Lipid changes in mouse CD8+ T cells after 48 h of anti-CD3/anti-CD28 activation (negative-mode lipidomics)

Splenic CD8+ T cells from C57BL/6J mice were stimulated in vitro with plate-bound anti-CD3 and soluble anti-CD28 in the presence of interleukin-2, which together mimic antigen recognition and costimulation. After 48 h, equal numbers of cells were extracted and their lipids compared with those of freshly isolated naive cells by reversed-phase LC-MS in negative ion mode.

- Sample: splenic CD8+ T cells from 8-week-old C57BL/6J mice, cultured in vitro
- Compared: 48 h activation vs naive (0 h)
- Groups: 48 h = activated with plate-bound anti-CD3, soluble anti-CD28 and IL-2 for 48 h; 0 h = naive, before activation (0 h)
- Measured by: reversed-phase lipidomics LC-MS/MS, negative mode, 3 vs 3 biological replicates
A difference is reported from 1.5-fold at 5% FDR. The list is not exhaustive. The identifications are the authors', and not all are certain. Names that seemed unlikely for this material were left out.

Of 46 compounds compared, 30 were higher and 3 lower in “48 h” than in “0 h”.

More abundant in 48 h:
compound	fold_change	replicates_agreeing
PI 18:0_18:1	180×	3/3
PI 16:0_18:1	87×	3/3
PC 16:0_16:1	43×	3/3
PG 16:0_18:1	27×	3/3
Cer 18:1;O2/24:0	21×	3/3
PI 38:3	18×	3/3
PI 18:0_20:3	17×	3/3
PC 14:0_16:0	11×	3/3
PE O-16:1_18:1	10×	3/3
PE 16:0_18:1	9.5×	3/3
HexCer 18:1;O2/24:0	8.3×	3/3
HexCer 18:1;O2/16:0	6.9×	3/3
PC 16:0_18:1	6.6×	3/3
PI 16:0_20:4	5.8×	3/3
PC 18:1_18:1	5.3×	3/3
PS 18:0_18:1	5.3×	3/3
PI 40:6	5×	3/3
LPE 16:0	4.1×	3/3
LPE 18:0	3.7×	3/3
PE O-16:1_22:6	3×	3/3
PE O-16:1_20:4	2.8×	3/3
PC 16:1_18:1	2.7×	3/3
PI 18:0_20:4	2.7×	3/3
PC 16:0_22:6	2.4×	3/3
PE 18:0_20:3	2.3×	3/3
HexCer 18:1;O2/22:0	2.1×	3/3
HexCer 18:1;O2/24:1	2.1×	3/3
PC 18:1_18:2	2.1×	3/3
PC 16:0_18:0	2.1×	3/3
PC 18:0_22:6	1.8×	3/3

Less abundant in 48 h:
name	fold_change	replicates_agreeing
PC 18:0_20:4	5.4×	3/3
PC 16:0_20:4	3.3×	3/3
PC 18:1_20:4	2.4×	3/3

Phosphatidylinositols led by PI 18:0_18:1 and PI 16:0_18:1 show the largest increases, and several saturated or monounsaturated PCs, a ceramide and hexosylceramides also climb. In contrast, the arachidonate (20:4) phosphatidylcholines PC 18:0_20:4, PC 16:0_20:4 and PC 18:1_20:4 decrease. Very large folds partly reflect the low signal of small, quiescent naive cells, and activated blasts contain more membrane per cell.